**Root metabolite changes under drought in alfalfa (Medicago sativa) cultivar Ganon 3**

Seedlings of Ganon 3, a drought-sensitive alfalfa cultivar, were grown for 30 days and then either kept well watered (70–80% soil relative water content) or subjected to 7 days of drought (12–15%). Roots were profiled by reverse-phase UPLC-QTOF mass spectrometry in negative ion mode.

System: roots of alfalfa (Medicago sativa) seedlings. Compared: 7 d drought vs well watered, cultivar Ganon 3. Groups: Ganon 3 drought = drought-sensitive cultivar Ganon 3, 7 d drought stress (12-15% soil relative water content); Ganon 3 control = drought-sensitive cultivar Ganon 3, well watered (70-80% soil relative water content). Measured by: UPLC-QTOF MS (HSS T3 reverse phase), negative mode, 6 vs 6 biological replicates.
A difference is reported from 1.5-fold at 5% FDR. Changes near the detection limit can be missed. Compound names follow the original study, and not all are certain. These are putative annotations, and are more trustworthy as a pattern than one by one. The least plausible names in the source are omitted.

Of 35 compounds tested, 10 were higher and 8 lower in “Ganon 3 drought” than in “Ganon 3 control”.

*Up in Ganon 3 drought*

| name | factor | consistent replicates |
| --- | --- | --- |
| 22-Hydroxydocosanoic acid | 7-fold | 6/6 |
| Allantoic acid | 5.6-fold | 6/6 |
| Gluconic acid | 5.4-fold | 6/6 |
| LPE 18:1 | 4.3-fold | 6/6 |
| LPE 16:0 | 3.5-fold | 6/6 |
| Azelaic acid | 1.9-fold | 6/6 |
| Malic acid | 1.7-fold | 6/6 |
| 9,10-DiHOME | 1.6-fold | 6/6 |
| Phenylalanine | 1.6-fold | 6/6 |
| LPA 16:0 | 1.6-fold | 6/6 |

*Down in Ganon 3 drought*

| molecule | factor | consistent replicates |
| --- | --- | --- |
| Aconitic acid | 8.1-fold | 6/6 |
| LPC 18:0 | 3.5-fold | 6/6 |
| LPE 18:0 | 3.4-fold | 6/6 |
| Formononetin | 3-fold | 6/6 |
| LPC 18:2 | 2.3-fold | 6/6 |
| Rhamnose | 1.9-fold | 6/6 |
| 13-HODE | 1.7-fold | 6/6 |

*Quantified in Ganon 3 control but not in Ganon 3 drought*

| compound | replicates detected |
| --- | --- |
| 3,9-Dihydroxypterocarpan | 6/6 |

Under drought, aconitic acid and the stearoyl lysophospholipids LPC 18:0 and LPE 18:0 fell, as did formononetin. The pterocarpan 3,9-dihydroxypterocarpan was not detected in droughted roots. Gluconic acid, allantoic acid and 22-hydroxydocosanoic acid, a suberin monomer, rose.